## Ser-Gln

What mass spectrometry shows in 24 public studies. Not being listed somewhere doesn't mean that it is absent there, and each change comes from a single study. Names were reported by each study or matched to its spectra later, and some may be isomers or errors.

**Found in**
* saliva (Homo sapiens) | 2 studies
* feces (Homo sapiens) | 2 studies
* intestinal contents (Larimichthys crocea) | 2 studies
* liver (Mus musculus) | 2 studies
* intestinal contents (Acrossocheilus fasciatus) | 1 study
* salivary gland (Aedes aegypti) | 1 study
* whole body (Anopheles coluzzii with Plasmodium falciparum) | 1 study
* polyp (Aurelia coerulea) | 1 study
* polyp (Aurelia coerulea with Bacillus paramycoides) | 1 study
* hindgut (Cyprinus carpio) | 1 study
* hindgut (Cyprinus carpio with Aeromonas hydrophila) | 1 study
* brain (Eleutheronema tetradactylum) | 1 study
* intestine (Eleutheronema tetradactylum) | 1 study
* cultured cells (Escherichia coli) | 1 study
* cecal contents (Gallus gallus) | 1 study
* colorectum (Homo sapiens) | 1 study
* forewing (Lycorma delicatula) | 1 study
* colon (Macaca fascicularis) | 1 study
* colon contents (Mus musculus) | 1 study
* cecal contents (Rattus norvegicus) | 1 study

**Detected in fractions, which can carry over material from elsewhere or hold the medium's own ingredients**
* cultured cells, culture medium (Enterococcus faecium) | 1 study
* cultured cells, culture medium (Limosilactobacillus fermentum) | 1 study